== Metabolites identified in human feces by negative-mode untargeted LC-MS ==

Stool samples from adults admitted with acute stroke and from healthy adults of similar age were extracted with methanol–water. The extracts were profiled by reverse-phase liquid chromatography–tandem mass spectrometry in negative ion mode. Compounds were named by matching spectra against metabolite databases. This list combines the names found across both groups, so it describes the fecal metabolome in general and not a difference between patients and controls.

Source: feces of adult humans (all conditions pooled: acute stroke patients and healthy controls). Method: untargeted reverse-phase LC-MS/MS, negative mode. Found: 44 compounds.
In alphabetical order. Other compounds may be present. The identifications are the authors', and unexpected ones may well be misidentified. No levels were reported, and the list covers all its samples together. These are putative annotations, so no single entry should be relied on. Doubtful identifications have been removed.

1,7-Dimethyluric acid
1-Methyluric acid
12-Hydroxystearic acid
12-Ketochenodeoxycholic acid
12alpha-Hydroxy-3-oxo-5beta-cholanoic acid
2-Hydroxyisocaproic acid
3-(3-Hydroxyphenyl)propionic acid sulfate
3-Hydroxyisovaleric acid
3-Oxocholic acid
4-Hydroxyphenyllactic acid
5-Hydroxyindoleacetic acid
Adipic acid
Azelaic acid
Citric acid
Deoxycholic acid
Deoxyinosine
Dihydrocaffeic acid
Dodecanedioic acid
Enterodiol
Enterolactone
FA 20:3
gamma-Glu-Ile
Glucose
Glutamic acid
Hexuronic acid
Indole-3-carboxaldehyde
Leu-Asp
LPC 18:2
LPE 18:2
Malic acid
Methylsuccinic acid
N-Acetylglutamic acid
N2-Acetyllysine
p-Cresol sulfate
Phenyllactic acid
Quinic acid
Riboflavin
Sebacic acid
Stercobilin
Suberic acid
Taurine
Tryptophan
Uric acid
Val-Ile

Many entries are products of gut bacteria, including secondary bile acids such as deoxycholic acid, the lignan-derived enterodiol and enterolactone, p-cresol sulfate, and stercobilin from bilirubin breakdown. Dietary sources also show up, as caffeine metabolites (1-methyluric and 1,7-dimethyluric acid) and plant compounds such as quinic acid. The names come from database matching in an untargeted survey, so individual identifications are tentative.